Title: Neutral lipid changes in mouse embryonic fibroblasts treated with the AMPK activator A769662 (positive ion mode)

SV40 large T-immortalized mouse embryonic fibroblasts were treated for 8 h with 200 µM A769662 or with DMSO vehicle, and lipids were measured by reversed-phase LC-MS in positive ion mode, which detects neutral lipids such as triacylglycerols and cholesteryl esters among other classes. A769662 directly activates AMPK, the cell's energy sensor. AMPK inhibits acetyl-CoA carboxylase and so lowers fatty acid synthesis.

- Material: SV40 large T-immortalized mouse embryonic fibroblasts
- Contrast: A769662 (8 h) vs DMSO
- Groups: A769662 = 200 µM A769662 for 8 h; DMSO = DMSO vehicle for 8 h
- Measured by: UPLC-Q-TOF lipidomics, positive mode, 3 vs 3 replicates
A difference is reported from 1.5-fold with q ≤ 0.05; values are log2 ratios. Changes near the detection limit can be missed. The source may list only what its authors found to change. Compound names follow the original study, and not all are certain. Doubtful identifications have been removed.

Of 38 compounds tested, none was higher and 33 lower in “A769662” than in “DMSO”.

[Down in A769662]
name	log2_ratio	same_direction_in
Cer 18:1;O2/24:0	-2.5	3/3
TG 56:4	-2.2	3/3
TG 60:10	-2.2	3/3
TG 58:5	-2.2	3/3
TG 58:7	-2.2	3/3
TG 54:1	-2.1	3/3
TG 56:2	-2.1	3/3
TG 58:4	-2.0	3/3
TG 60:11	-1.9	3/3
TG 54:5	-1.9	3/3
TG 54:2	-1.9	3/3
TG 56:3	-1.9	3/3
TG 58:6	-1.9	3/3
TG 56:6	-1.8	3/3
TG 54:7	-1.8	3/3
TG 56:7	-1.8	3/3
TG 54:4	-1.7	3/3
TG 58:8	-1.7	3/3
CE 18:1	-1.7	3/3
TG 52:5	-1.7	3/3
TG 50:1	-1.7	3/3
TG 54:6	-1.6	3/3
TG 56:8	-1.6	3/3
TG 50:4	-1.4	3/3
TG 52:2	-1.4	3/3
TG 52:4	-1.2	3/3
TG 50:3	-1.2	3/3
CE 22:5	-1.2	3/3
CE 22:6	-1.1	3/3
TG 46:1	-1.1	3/3
TG 48:2	-1.1	3/3
TG 46:2	-1.0	3/3
TG 54:3	-0.7	3/3

The decreases are dominated by triacylglycerols, most of them 2- to 5-fold lower, together with cholesteryl esters (18:1, 22:5, 22:6) and the very-long-chain ceramide Cer 18:1;O2/24:0. Because nearly all measured species fall together, this reads as a broad loss of stored neutral lipid rather than a shift in particular species. The A769662 dose is high, so effects independent of AMPK cannot be excluded.